Plasma metabolites of high-fat-fed mice on a lysine-restricted versus a normal-lysine diet

Mice on a high-fat diet received either a lysine-restricted version or the normal-lysine version. Their blood plasma was then profiled by untargeted liquid chromatography–mass spectrometry. Lysine restriction was studied as a dietary way to ease obesity-related anxiety-like behaviour, possibly through changes in gut bacteria and tryptophan-derived metabolites.

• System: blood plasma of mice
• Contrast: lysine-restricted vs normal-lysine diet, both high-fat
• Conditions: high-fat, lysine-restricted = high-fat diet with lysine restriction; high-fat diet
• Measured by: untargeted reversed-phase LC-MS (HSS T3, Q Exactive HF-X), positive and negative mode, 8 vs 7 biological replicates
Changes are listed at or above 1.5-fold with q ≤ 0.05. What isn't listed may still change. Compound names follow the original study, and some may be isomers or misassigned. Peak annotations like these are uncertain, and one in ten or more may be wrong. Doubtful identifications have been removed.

Of 115 compounds compared, 5 were higher and 4 lower in “high-fat, lysine-restricted” than in “high-fat diet”.

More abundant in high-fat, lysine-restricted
Kynurenic acid: 2.1x, 8/8 agree; Xanthurenic acid: 2x, 8/8 agree; 2-Hydroxyisocaproic acid: 1.7x, 7/8 agree; N-Acetylglutamic acid: 1.6x, 8/8 agree; Tryptophan: 1.5x, 8/8 agree.

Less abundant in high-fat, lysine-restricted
12,13-DiHOME: 2.1x, 8/8 agree; 9,10-DiHOME: 1.8x, 8/8 agree; CAR 8:0: 1.7x, 8/8 agree; CAR 6:0: 1.6x, 8/8 agree.

Tryptophan is higher with lysine restriction, as are two products of its kynurenine pathway, kynurenic acid and xanthurenic acid. Lower are the linoleate-derived diols 12,13-DiHOME and 9,10-DiHOME and the medium-chain acylcarnitines CAR 6:0 and CAR 8:0.